## Catechol glucuronide

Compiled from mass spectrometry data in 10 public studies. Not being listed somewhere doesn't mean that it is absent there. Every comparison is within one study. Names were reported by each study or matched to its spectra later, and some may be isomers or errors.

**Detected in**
- urine (Homo sapiens) | 3 studies
- blood serum (Homo sapiens) | 2 studies
- blood serum (Mus musculus) | 2 studies
- blood plasma (Homo sapiens) | 1 study
- fetal serum (Mus musculus) | 1 study
- blood serum (Rattus norvegicus) | 1 study
- blood serum (Sus scrofa) | 1 study